# Polar metabolites in an amphotericin B-resistant Leishmania mexicana line (C24-methyltransferase lesion) versus parental promastigotes, negative ion mode

Amphotericin B kills Leishmania by binding ergosterol in the parasite membrane, and resistant lines often carry lesions in sterol biosynthesis. This resistant line of L. mexicana M379 was selected in culture under the drug and has greatly reduced expression of sterol C24-methyltransferase, so its membranes lack C24-methylated sterols. Cultured promastigotes of this line, kept three days without drug, were compared with the parental line by HILIC LC-MS in negative ion mode.

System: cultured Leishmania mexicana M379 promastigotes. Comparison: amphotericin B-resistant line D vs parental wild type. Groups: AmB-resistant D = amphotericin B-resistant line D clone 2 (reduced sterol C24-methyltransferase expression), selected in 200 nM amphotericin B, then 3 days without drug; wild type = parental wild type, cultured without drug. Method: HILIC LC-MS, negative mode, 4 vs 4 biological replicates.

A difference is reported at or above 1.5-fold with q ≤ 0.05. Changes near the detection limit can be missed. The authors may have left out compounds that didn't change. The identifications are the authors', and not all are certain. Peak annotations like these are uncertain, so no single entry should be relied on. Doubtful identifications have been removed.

Of 8 compounds tested, none was higher and 2 lower in “AmB-resistant D” than in “wild type”.

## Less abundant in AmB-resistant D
  GDP-mannose  2.3-fold, 4/4 agree
  6-Phosphogluconic acid  1.8-fold, 4/4 agree

GDP-mannose, the mannose donor for mannogen (the parasite's oligomannose storage carbohydrate), is lower in the resistant line, as is 6-phosphogluconate, an intermediate of the oxidative pentose phosphate pathway. The resistant line went through long selection and cloning, while the parental line did not, so some differences may have arisen by chance during culture rather than from the resistance mechanism. Most names rest on accurate mass alone.